# Plasma glycerophospholipids in male C57BL/6J mice fed 600 mg/kg dietary ε-polylysine versus a control diet

Male C57BL/6J mice were given an AIN-76A diet containing 600 mg/kg ε-polylysine, or the same diet without it, from weaning for roughly ten weeks. Their plasma lipids were then measured by untargeted LC-MS. ε-Polylysine is an antimicrobial lysine polymer produced by Streptomyces and used as a food preservative. The study asked whether its effects on host glycerophospholipid metabolism act through changes in the gut microbiota.

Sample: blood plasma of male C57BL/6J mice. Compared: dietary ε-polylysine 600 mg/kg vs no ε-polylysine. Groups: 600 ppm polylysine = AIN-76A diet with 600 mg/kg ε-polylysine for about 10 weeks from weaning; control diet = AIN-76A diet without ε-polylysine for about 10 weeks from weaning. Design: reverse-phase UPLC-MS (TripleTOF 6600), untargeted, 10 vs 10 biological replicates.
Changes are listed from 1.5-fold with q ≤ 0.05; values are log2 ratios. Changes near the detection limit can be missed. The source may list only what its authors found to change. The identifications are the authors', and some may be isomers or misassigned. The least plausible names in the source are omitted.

Of 19 compounds tested, 1 was higher and 7 lower in “600 ppm polylysine” than in “control diet”.

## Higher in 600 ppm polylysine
PC 18:2_22:5  +0.6, q=0.006

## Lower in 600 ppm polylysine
PC 14:0_18:1  -1.3, q=0.003
LPI 20:4  -1.2, q=2e-06
LPC 20:3  -1.0, q=0.002
LPC 17:0  -0.7, q=2e-06
LPC O-18:1  -0.7, q=9e-05
LPC 20:1  -0.7, q=0.006
LPC 22:4  -0.6, q=8e-05

Most of the altered species are lysophosphatidylcholines, including LPC 20:3, LPC 17:0 and LPC 22:4, along with lysophosphatidylinositol 20:4. All of these fell 1.5- to 2.2-fold. The polyunsaturated PC 18:2_22:5 rose.